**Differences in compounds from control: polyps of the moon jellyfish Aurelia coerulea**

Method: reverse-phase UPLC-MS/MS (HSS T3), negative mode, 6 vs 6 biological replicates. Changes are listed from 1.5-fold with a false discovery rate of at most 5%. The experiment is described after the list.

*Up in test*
N6-Acetyllysine: 6.3×, 6/6 agree, q=6e-06; Hypoxanthine: 5.5×, 6/6 agree, q=0.001; Ile-Tyr: 3.1×, 6/6 agree, q=0.0009; Ile-Phe: 2.7×, 6/6 agree, q=0.001; Phenylpyruvic acid: 2.5×, 6/6 agree, q=0.01; Ala-Phe: 2.2×, 6/6 agree, q=0.01; Leu-Ile: 2×, 6/6 agree, q=0.0009; Xanthine: 1.9×, 5/6 agree, q=0.04; Val-Leu: 1.7×, 6/6 agree, q=0.05; Leu-Leu: 1.7×, 6/6 agree, q=0.01.

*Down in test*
Pantetheine: 3.5×, 6/6 agree, q=0.0004; 2-Methylguanosine: 3×, 6/6 agree, q=0.01; LPE 18:0: 1.9×, 6/6 agree, q=0.0002; LPE 16:0: 1.9×, 6/6 agree, q=0.001; LPE 18:1: 1.5×, 6/6 agree, q=0.01.

The two groups: co-culture with Bacillus SG15 vs seawater, 32 days. Moon jellyfish polyps were grown for 32 days either with a repeatedly renewed suspension of Bacillus paramycoides strain SG15 or in plain seawater. Both groups were fed brine shrimp nauplii on the same schedule. SG15 reduces the polyps' asexual reproduction, and the study attributes this to impaired uptake of vitamins. Whole pooled polyps were profiled by untargeted negative-mode LC-MS.

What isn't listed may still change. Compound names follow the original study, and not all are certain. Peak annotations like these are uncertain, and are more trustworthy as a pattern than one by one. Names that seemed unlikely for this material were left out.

Several hydrophobic dipeptides, hypoxanthine, xanthine and N6-acetyllysine are higher in co-cultured polyps, while pantetheine, 2-methylguanosine and saturated or monounsaturated lysophosphatidylethanolamines are lower. Extracts were taken from whole polyps exposed to live bacteria, so some of the increases may derive from bacterial cells or bacterial breakdown of proteins rather than from polyp metabolism.